# 4-Hydroxyphenylpyruvic acid

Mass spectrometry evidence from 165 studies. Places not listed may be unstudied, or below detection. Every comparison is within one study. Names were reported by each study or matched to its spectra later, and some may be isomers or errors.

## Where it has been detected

blood plasma (Homo sapiens) | 14 studies
blood serum (Homo sapiens) | 12 studies
blood serum (Mus musculus) | 12 studies
feces (Mus musculus) | 11 studies
feces (Homo sapiens) | 10 studies
liver (Mus musculus) | 7 studies
urine (Homo sapiens) | 4 studies
cecal contents (Mus musculus) | 4 studies
cultured cells (Escherichia coli) | 3 studies
blood plasma (Bos taurus) | 2 studies
cecal contents (Gallus gallus) | 2 studies
cultured cells (Klebsiella pneumoniae) | 2 studies
gastrocnemius muscle (Mus musculus) | 2 studies
blood plasma (Mus musculus) | 2 studies
blood serum (Rattus norvegicus) | 2 studies
cultured cells (Saccharomyces cerevisiae) | 2 studies
blood serum (Sus scrofa) | 2 studies
intestinal contents (Acrossocheilus fasciatus) | 1 study
leaf (Agave americana) | 1 study
leaf (Amaranthus caudatus) | 1 study
leaf (Amaranthus cruentus) | 1 study
leaf (Amaranthus hypochondriacus) | 1 study
larva (Anisakis simplex) | 1 study
cultured cells (Bacteria) | 1 study
taproot (Beta vulgaris) | 1 study
whole larva (Bombyx mori) | 1 study
rectal contents (Bos taurus) | 1 study
rumen fluid (Bos taurus) | 1 study
blood serum (Bos taurus) | 1 study
MDBK cells (Bos taurus) | 1 study
milk (Bos taurus) | 1 study
rumen fluid (Capra hircus) | 1 study
antler tip mesenchyme (Cervus nippon) | 1 study
intestine (Ctenopharyngodon idella) | 1 study
whole body (Drosophila melanogaster) | 1 study
feces (Felis catus) | 1 study
root (Fragaria x ananassa) | 1 study
blood serum (Gallus gallus) | 1 study
leaf (Ginkgo biloba) | 1 study
HEK293 cells (Homo sapiens) | 1 study
liver (Homo sapiens) | 1 study
saliva (Homo sapiens) | 1 study
HCCLM3 cells (Homo sapiens) | 1 study
vagina (Homo sapiens) | 1 study
colostrum (Homo sapiens) | 1 study
HK-2 cells (Homo sapiens) | 1 study
THLE-2 cells (Homo sapiens) | 1 study
synovial fluid (Homo sapiens) | 1 study
bronchial epithelial lining fluid (Homo sapiens) | 1 study
nasal lavage fluid (Homo sapiens) | 1 study
sputum (Homo sapiens) | 1 study
breast milk (Homo sapiens) | 1 study
skin (Homo sapiens) | 1 study
patient-derived xenograft tumor (Homo sapiens with Mus musculus) | 1 study
breast tumor (Homo sapiens) | 1 study
meconium (Homo sapiens) | 1 study
THP-1 cells (Homo sapiens) | 1 study
oropharynx (Homo sapiens) | 1 study
MCF-7 cells (Homo sapiens) | 1 study
MDA-MB-231 cells (Homo sapiens) | 1 study
glioblastoma xenograft (Homo sapiens with Mus musculus) | 1 study
H9 embryonic stem cells (Homo sapiens) | 1 study
follicular fluid (Homo sapiens) | 1 study
ISE6 cells (Ixodes scapularis) | 1 study
ISE6 cells (Ixodes scapularis with Anaplasma phagocytophilum) | 1 study
ISE6 cells (Ixodes scapularis with Borrelia burgdorferi) | 1 study
ISE6 cells (Ixodes scapularis with Rickettsia buchneri) | 1 study
intestinal contents (Larimichthys crocea) | 1 study
flower bud (Malus domestica) | 1 study
seed (Medicago truncatula) | 1 study
hippocampus (Mus musculus) | 1 study
colon contents (Mus musculus) | 1 study
intestine (Mus musculus) | 1 study
intestinal contents (Mus musculus) | 1 study
colon (Mus musculus) | 1 study
lung (Mus musculus) | 1 study
colonic contents (Mus musculus) | 1 study
epididymal white adipose tissue (Mus musculus) | 1 study
skeletal muscle (Mus musculus) | 1 study
visceral white adipose tissue (Mus musculus) | 1 study
embryonic stem cells (Mus musculus) | 1 study
placenta (Mus musculus) | 1 study
fetal serum (Mus musculus) | 1 study
quadriceps muscle (Mus musculus) | 1 study
embryonic fibroblasts (Mus musculus) | 1 study
urine (Mus musculus) | 1 study
striatum (Mus musculus) | 1 study
heart (Mus musculus) | 1 study
brain (Mus musculus) | 1 study
grain (Oryza sativa) | 1 study
rumen fluid (Ovis aries) | 1 study
cultured cells (Prochlorococcus marinus) | 1 study
cultured cells (Pseudomonas aeruginosa) | 1 study
cecal content (Rattus norvegicus) | 1 study
feces (Rattus norvegicus) | 1 study
kidney (Rattus norvegicus) | 1 study
intestinal contents (Rattus norvegicus) | 1 study
urine (Rattus norvegicus) | 1 study
feces (Rhinolophus ferrumequinum) | 1 study
shoot (Secale cereale) | 1 study
intestinal contents (Siniperca chuatsi) | 1 study
fruit (Solanum lycopersicum) | 1 study
cultured cells (Synechococcus sp.) | 1 study
feces (Trachemys scripta elegans) | 1 study
rhizosphere soil (microbial community with Toona sinensis) | 1 study
rhizosphere soil (microbial community with Vernicia fordii) | 1 study
rhizosphere soil (microbial community with Cornus wilsoniana) | 1 study
anammox biofilm (microbial community) | 1 study
compost (microbial community with Agaricus bisporus) | 1 study

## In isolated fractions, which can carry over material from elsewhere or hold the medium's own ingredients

cultured cells, culture medium (Aspergillus fumigatus) | 1 study
root exudates (Brassica rapa) | 1 study
cultured cells, culture medium (Gardnerella vaginalis) | 1 study
PANC-1 cells, culture medium (Homo sapiens) | 1 study
Ect1/E6E7 cells, culture medium (Homo sapiens with Gardnerella vaginalis) | 1 study
Ect1/E6E7 cells, culture medium (Homo sapiens with Lactobacillus crispatus) | 1 study
End1/E6E7 cells, culture medium (Homo sapiens with Gardnerella vaginalis) | 1 study
End1/E6E7 cells, culture medium (Homo sapiens with Lactobacillus crispatus) | 1 study
VK2/E6E7 cells, culture medium (Homo sapiens with Gardnerella vaginalis) | 1 study
VK2/E6E7 cells, culture medium (Homo sapiens with Lactobacillus crispatus) | 1 study
cultured cells, culture medium (Lacticaseibacillus rhamnosus) | 1 study
cultured cells, culture medium (Lactobacillus crispatus) | 1 study
cultured cells, culture medium (Morganella morganii) | 1 study
MSIE cells, culture medium (Mus musculus) | 1 study
cultured cells, culture medium (Proteus mirabilis) | 1 study
cultured cells, culture medium (Providencia stuartii) | 1 study
cultured cells, culture medium (Saccharomyces cerevisiae) | 1 study
cultured cells, culture medium (Streptomyces sp. HU2014) | 1 study
root exudate, root exudates (Zostera marina) | 1 study
root exudate, root exudates (Zostera marina with Sulfitobacter alexandrii) | 1 study
gut microbiome culture, culture medium (microbial community) | 1 study

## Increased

after maximal exercise vs at rest, untrained men — venous blood serum of healthy adult men — 1.6-fold (n=7)
critical vs asymptomatic COVID-19 — serum of adult COVID-19 patients without major comorbidities — 3.8-fold (n=5)
fatal vs asymptomatic COVID-19 — serum of adult COVID-19 patients without major comorbidities — 3.2-fold (n=16)
uric acid (6400 µmol/L, 48 h) vs MRS medium alone — conditioned MRS medium of Lacticaseibacillus rhamnosus M2b cultures — 3.5-fold (n=6)
pooled human serum vs RPMI medium (2 h) — cells of the clinical Escherichia coli isolate MS14384 — 5.1-fold (n=6)
RPMI + galactose vs RPMI + glucose — cells of Streptococcus pneumoniae ear isolate 180/2 (serotype 3) — 3.2-fold (n=6)
Pkm2 knockout (4-hydroxytamoxifen-induced Cre-ER) vs wild type — immortalized mouse embryonic fibroblasts (Pkm2 floxed, Cre-ER) — 1.8-fold (n=4)
L4 larvae (from dolphin) vs L3 larvae (from hake) — whole larvae of the parasitic nematode Anisakis simplex — 34-fold (n=4)
muscle-specific Sdhaf4 knockout vs floxed littermate control — left ventricle of 8-week-old C57BL/6J mice — 2.1-fold (n=7)
postnatal day 3 vs embryonic day 18 — lenses of wild-type C57BL/6J mice — 1.8-fold (n=4)
postnatal day 9 vs postnatal day 6 — lenses of wild-type C57BL/6J mice — 1.6-fold (n=4)
yogurt (fermented) vs non-fermented milk — lyophilized dairy products made from cow's milk — 2.4-fold (n=5)
chronic venous ulcer edge vs unwounded skin — skin biopsies from the lower leg of older human adults — 3.5-fold (n=9)

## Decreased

high-fat diet vs normal chow, both under normal light/dark cycle — cecal contents of male C57BL/6J mice — 20-fold (n=6)
broth after Fusobacterium mortiferum growth vs uninoculated broth — brain heart infusion broth culture medium of Fusobacterium mortiferum ATCC 25557 — 11-fold (n=4)
pooled human serum (2 h) vs RPMI 1640 medium, strain KPC2 — cells of Klebsiella pneumoniae clinical isolate KPC2 — 2.4-fold (n=6)
RPMI + galactose vs RPMI + glucose — cells of Streptococcus pneumoniae ear isolate 947 (serotype 14) — 1.8-fold (n=6)
non-absorbable antibiotics vs saline, both after total lung irradiation — feces of mice — 3.3-fold (n=6)
7,8-dihydroxyflavone vs no compound — culture supernatant of mouse gut bacteria grown in vitro — 2.5-fold (n=3)